## TG 59:5

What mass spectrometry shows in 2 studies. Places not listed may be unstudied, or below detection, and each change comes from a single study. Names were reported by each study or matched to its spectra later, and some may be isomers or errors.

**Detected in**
esophageal squamous cell carcinoma cells (Homo sapiens) | 1 study
ovary (Mytilus edulis) | 1 study
testis (Mytilus edulis) | 1 study

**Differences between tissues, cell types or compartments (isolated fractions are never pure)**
Mytilus edulis; ovary vs testis: 1.9-fold higher (n=43)